PE O-16:1_20:4

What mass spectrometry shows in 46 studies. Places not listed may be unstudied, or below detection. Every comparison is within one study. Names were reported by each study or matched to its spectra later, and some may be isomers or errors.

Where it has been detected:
* blood serum (Homo sapiens)  5 studies
* heart (Mus musculus)  4 studies
* blood serum (Mus musculus)  4 studies
* blood plasma (Homo sapiens)  2 studies
* liver (Mus musculus)  2 studies
* colostrum (Bos taurus)  1 study
* blood serum (Capra hircus)  1 study
* CHO-K1 cells (Cricetulus griseus)  1 study
* kidney marrow (Danio rerio)  1 study
* HCT116 cells (Homo sapiens)  1 study
* NCI-H28 cells (Homo sapiens)  1 study
* colorectal tumor (Homo sapiens)  1 study
* breast cancer xenograft (Homo sapiens with Mus musculus)  1 study
* breast cancer xenograft (Homo sapiens with Mus musculus with Gallus gallus)  1 study
* LIM1215 cells (Homo sapiens)  1 study
* NCI-H460 cells (Homo sapiens)  1 study
* 786-O xenograft tumor (Homo sapiens with Mus musculus)  1 study
* OVCAR-8 cells (Homo sapiens)  1 study
* 786-O cells (Homo sapiens)  1 study
* corpus callosum (Homo sapiens)  1 study
* PANC-1 cells (Homo sapiens)  1 study
* SW1990 cells (Homo sapiens)  1 study
* bone marrow-derived dendritic cells (Mus musculus)  1 study
* skin wound (Mus musculus)  1 study
* inguinal white adipose tissue (Mus musculus)  1 study
* hepatocytes (Mus musculus)  1 study
* subcutaneous adipose tissue (Mus musculus)  1 study
* renal proximal tubule cells (Mus musculus)  1 study
* feces (Mus musculus)  1 study
* CD8-positive T cells (Mus musculus)  1 study
* kidney (Mus musculus)  1 study
* skin (Mus musculus)  1 study
* megakaryocytes (Mus musculus)  1 study
* cerebral cortex (Mus musculus)  1 study
* backfat (Sus scrofa)  1 study
* liver (Sus scrofa)  1 study

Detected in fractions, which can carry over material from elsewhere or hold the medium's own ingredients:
* brain, synaptic junctions (Mus musculus)  1 study
* brain, crude synaptosomal fraction (Rattus norvegicus)  1 study
* brain, synaptosomes (Rattus norvegicus)  1 study
* brain, synaptic junctions (Rattus norvegicus)  1 study

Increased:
* splenic CD8+ T cells from 8-week-old C57BL/6J mice, cultured in vitro | 48 h activation vs naive (0 h) | 2.8x (n=3)
* heart tissue of mice | two-hit HFpEF (high-fat diet + L-NAME) vs control | 2.4x (n=3)
* megakaryocytes from bone marrow of C57BL/6J mice | day 7 thrombopoietin culture vs freshly isolated day 0 | 2.1x (n=3)
* abdominal subcutaneous adipose tissue of C57BL/6J mice | high-fat diet vs normal diet, both with vehicle | 1.7x (n=6)

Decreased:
* liver of mice | methionine-choline deficient diet vs control diet | 1.8x (n=6)
* megakaryocytes from bone marrow of C57BL/6J mice | FSG67 vs DMSO vehicle, both 7 days with thrombopoietin | 3.4x (n=3)
* megakaryocytes from bone marrow of C57BL/6J mice | Triacsin C vs DMSO vehicle, both 7 days with thrombopoietin | 3.8x (n=3)
* donor T follicular helper cells sorted from spleens of mouse recipients 8 days after LCMV infection | Acaca deficiency vs control, day 8 after LCMV infection | 1.6x (n=4)